Isoursodeoxycholic acid

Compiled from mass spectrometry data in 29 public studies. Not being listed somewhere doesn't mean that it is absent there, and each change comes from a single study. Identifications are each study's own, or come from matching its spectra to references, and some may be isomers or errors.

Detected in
• blood plasma (Homo sapiens)  14 studies
• blood serum (Homo sapiens)  7 studies
• feces (Homo sapiens)  6 studies
• feces (Felis catus)  1 study
• feces (Mus musculus)  1 study
• cecal contents (Mus musculus)  1 study
• liver (Mus musculus)  1 study
• feces (Rattus norvegicus)  1 study
• ileal contents (Rattus norvegicus)  1 study

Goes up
• transplant recipients without GVHD (day 90) vs healthy sibling donors [human EDTA blood plasma from adults in HLA-identical sibling stem cell transplant pairs]: 3-fold (n=30)
• 6 months vs baseline (under 16 weeks), vaginally delivered non-allergic infants [feces of human infants at risk of allergy]: 3.2-fold (n=39)
• 12 months vs 6 months, vaginally delivered non-allergic infants [feces of human infants at risk of allergy]: 7-fold (n=39)
• high-fat diet vs standard diet (18 weeks) [feces (colonic contents) of male Sprague-Dawley rats]: 12-fold (n=5)
• NAFLD-inducing high-fat diet vs normal diet [feces of mice]: 4.7-fold (n=6)